# Nucleotides and flavins in cells of parental Lactiplantibacillus plantarum

Cells of a natural Lactiplantibacillus plantarum isolate were grown in a chemically defined medium supplemented with amino acids, harvested by filtration in mid-exponential phase and washed before extraction. A targeted HILIC LC-MS panel measured riboflavin (vitamin B2), its cofactor derivative FAD, and the nucleotides GTP, AMP, IMP and UMP. GTP is the purine precursor from which bacteria build riboflavin, and this strain served as the starting point for an evolution experiment aimed at increasing riboflavin secretion.

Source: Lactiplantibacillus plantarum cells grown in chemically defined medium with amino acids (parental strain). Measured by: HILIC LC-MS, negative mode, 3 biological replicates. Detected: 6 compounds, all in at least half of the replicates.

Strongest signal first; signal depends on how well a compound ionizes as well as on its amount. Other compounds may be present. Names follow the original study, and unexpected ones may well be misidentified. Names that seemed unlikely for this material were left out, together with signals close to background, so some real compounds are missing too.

1. AMP
2. IMP
3. GTP
4. FAD
5. UMP
6. Riboflavin

AMP dominates this small panel, with IMP and GTP well behind it.